Title: Metabolites detected in mature xylem of field-grown aspen (Populus tremula) stems

Stem blocks from mature aspen trees of a single clone, growing in northern Sweden, were cut into thin tangential cryosections running from the bark inward through the wood-forming zone. Sections were grouped by anatomy into zones running from phloem and cambium through expanding and secondary-wall-forming xylem to mature xylem, extracted, and profiled by reversed-phase liquid chromatography-mass spectrometry in positive ion mode. Mature xylem holds fibres and vessels whose lignified secondary walls are complete and which have largely undergone programmed cell death, so lignin building blocks and their small oligomers (oligolignols) are expected here.

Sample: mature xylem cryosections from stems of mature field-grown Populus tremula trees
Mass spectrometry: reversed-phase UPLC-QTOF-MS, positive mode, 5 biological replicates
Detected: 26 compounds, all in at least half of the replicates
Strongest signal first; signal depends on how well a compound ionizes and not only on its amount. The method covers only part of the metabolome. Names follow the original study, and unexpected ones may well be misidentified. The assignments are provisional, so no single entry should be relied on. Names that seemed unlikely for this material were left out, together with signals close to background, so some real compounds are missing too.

MGDG 18:3_18:3
G(t8-O-4)S(8-8)G
Syringic acid glucoside
Salicin
DGDG 18:3_18:3
G(8-O-4)G
DGDG 16:0_18:3
Phenylalanine
Salirepin
DGDG 18:2_18:2
PE 18:2_18:2
DGDG 18:2_18:3
Gentisic acid 2-O-glucoside
MGDG 18:2_18:3
MGDG 18:2_18:2
Vanillic acid glucoside
G(8-O-4)S(8-8)S(8-O-4)G
G(t8-O-4)S(8-O-4)S
LPE 16:0
LPE 18:2
G(t8-O-4)G(8-5)G
G(8-O-4)G(8-O-4)S(8-5)G
threo-Guaiacylglycerol beta-coniferyl ether
G(8-O-4)G(8-O-4)S(8-O-4)S'
Salicylic acid salicyl-6-hydroxy-2-cyclohexen-on-oyl ester
Hydroxybenzoic acid

Oligolignols built from guaiacyl (G) and syringyl (S) units joined by 8-O-4, 8-8 and 8-5 bonds rank high, as expected in lignified wood. Galactolipids (MGDG, DGDG), the phenolic glycosides typical of poplar such as salicin and salirepin, and phenylalanine, the entry point of lignin synthesis, are also prominent. Compounds ionize with very different efficiencies, so ranks across different chemical classes are only a rough guide to their relative amounts.